**Distribution of metabolites across six organs of Camellia lanceoleosa**

Leaves, roots, stems, flowers, seed coats and seed kernels were collected from the wild oil camellia Camellia lanceoleosa and profiled by widely targeted LC-MS/MS. Each compound's level is shown relative to the organ where it is highest. The seed kernel stores oil rich in oleic acid, and the seed coat is the outer protective layer.

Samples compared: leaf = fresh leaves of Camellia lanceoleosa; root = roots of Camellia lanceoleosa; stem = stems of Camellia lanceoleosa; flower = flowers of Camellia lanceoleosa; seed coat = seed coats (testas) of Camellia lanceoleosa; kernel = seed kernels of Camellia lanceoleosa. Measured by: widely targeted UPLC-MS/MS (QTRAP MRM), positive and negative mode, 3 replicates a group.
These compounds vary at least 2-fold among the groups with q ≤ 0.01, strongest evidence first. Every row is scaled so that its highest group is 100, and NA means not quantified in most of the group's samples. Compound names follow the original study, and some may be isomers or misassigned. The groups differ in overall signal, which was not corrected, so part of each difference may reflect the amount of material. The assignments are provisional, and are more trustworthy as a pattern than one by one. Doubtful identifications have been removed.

| compound | leaf | root | stem | flower | seed coat | kernel |
| --- | --- | --- | --- | --- | --- | --- |
| Myricetin 3-galactoside | 35 | <1 | 8 | 100 | <1 | <1 |
| Quercitrin | 100 | <1 | 31 | 59 | <1 | <1 |
| Taxifolin | 6 | <1 | 1 | 16 | 100 | <1 |
| Astragalin | 59 | 53 | 100 | 83 | <1 | 19 |
| MG 18:3 | 19 | 23 | 100 | 14 | 41 | 2 |
| 9,10,13-TriHOME | 9 | 17 | 51 | 5 | 100 | 4 |
| Naringenin chalcone | 4 | 1 | 2 | 4 | 100 | 6 |
| LPE 18:2 | 3 | 100 | 57 | 26 | 30 | 40 |
| LPE 18:1 | 3 | 17 | 16 | 4 | 48 | 100 |
| MG 18:1 | 40 | 23 | 30 | 5 | 27 | 100 |
| 13-Hydroxyoctadecatrienoic acid | 11 | 13 | 24 | 4 | 100 | 1 |
| 13-HODE | 19 | 62 | 70 | 7 | 100 | 6 |
| 9-HODE | 17 | 58 | 71 | 7 | 100 | 6 |
| LPC 18:1 | 6 | 27 | 23 | 4 | 44 | 100 |
| Lauric acid | 6 | 100 | 21 | 14 | 24 | 14 |
| Quercetin | 100 | 20 | 30 | 81 | 67 | 7 |
| LPC 18:2 | 10 | 100 | 49 | 28 | 13 | 47 |
| LPE 16:0 | 10 | 62 | 48 | 36 | 92 | 100 |
| LPC 18:3 | 24 | 85 | 100 | 45 | 51 | 7 |
| Spermine | 100 | 47 | 44 | 36 | 14 | 41 |
| LPC 14:0 | 10 | 29 | 59 | 35 | 44 | 100 |
| 2-Aminoadipic acid | 16 | 26 | 27 | 29 | 100 | 71 |
| LPE 18:3 | 7 | 17 | 23 | 22 | 100 | 7 |
| Epiafzelechin | 60 | 16 | 9 | 100 | 46 | 5 |
| LPC 18:0 | 27 | 36 | 100 | 22 | 19 | 38 |
| Myristic acid | 23 | 100 | 27 | 23 | 29 | 25 |
| LPE 18:0 | 16 | 54 | 100 | 51 | 56 | 38 |
| MG 18:2 | 19 | 76 | 100 | 37 | 30 | 32 |
| LPC 16:0 | 19 | 43 | 35 | 25 | 31 | 100 |
| Linoleic acid | 43 | 100 | 87 | 24 | 28 | 36 |
| p-Coumaroylputrescine | 85 | 16 | 69 | 63 | 100 | 20 |
| Palmitic acid | 56 | 100 | 64 | 42 | 66 | 59 |

Flavonols and their glycosides peak in green and floral organs: quercitrin and quercetin are highest in leaf, and myricetin 3-galactoside in flower. Taxifolin, naringenin chalcone and oxidized linoleate products (9-HODE, 13-HODE, 9,10,13-TriHOME) peak in the seed coat. Oleoyl lipids (LPC 18:1, LPE 18:1, MG 18:1) are highest in the kernel.